Title: Lemna paucicostata whole plants treated with coronatine in mid-exponential growth versus untreated, day 27

Coronatine is a bacterial toxin that mimics the jasmonate hormone jasmonoyl-isoleucine and is used to elicit plant defence and secondary metabolism. Duckweed (Lemna paucicostata) cultures in liquid medium received 1 µM coronatine on day 23, during mid-exponential growth, and were harvested four days later on day 27 alongside untreated cultures. Whole-plant methanol extracts were profiled by gas chromatography-mass spectrometry.

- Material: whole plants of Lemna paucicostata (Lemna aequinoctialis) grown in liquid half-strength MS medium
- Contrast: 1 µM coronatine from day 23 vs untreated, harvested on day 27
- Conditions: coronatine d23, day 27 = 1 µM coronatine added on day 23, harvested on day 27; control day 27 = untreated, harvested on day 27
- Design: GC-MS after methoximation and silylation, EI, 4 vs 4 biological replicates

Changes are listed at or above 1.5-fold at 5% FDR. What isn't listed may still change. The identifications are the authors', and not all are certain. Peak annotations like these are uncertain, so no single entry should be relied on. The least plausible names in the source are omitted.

Of 44 compounds compared, 6 were higher and 3 lower in “coronatine d23, day 27” than in “control day 27”.

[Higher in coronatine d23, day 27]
molecule	factor	same_direction_in
myo-Inositol	2.2-fold	4/4
2-Keto-gluconic acid	1.9-fold	4/4
Threonine	1.8-fold	4/4
Threonic acid 1,4-lactone	1.7-fold	4/4
Aspartic acid	1.5-fold	4/4
Glutamine	1.5-fold	4/4

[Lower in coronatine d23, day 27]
molecule	factor	same_direction_in
MG 16:0	1.6-fold	4/4
Phenylalanine	1.6-fold	4/4
Ascorbic acid	1.5-fold	4/4

Myo-inositol, threonine, aspartic acid and glutamine are higher in treated plants, while phenylalanine, ascorbic acid and the monoacylglycerol MG 16:0 are lower. Threonic acid 1,4-lactone, an ascorbate breakdown product, rises while ascorbic acid falls.